Title: MLCL 56:8

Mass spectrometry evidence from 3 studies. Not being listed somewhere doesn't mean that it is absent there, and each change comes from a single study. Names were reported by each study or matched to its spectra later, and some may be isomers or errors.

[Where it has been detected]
* gastrocnemius muscle (Mus musculus)	1 study
* heart (Mus musculus)	1 study
* brown adipose tissue (Mus musculus)	1 study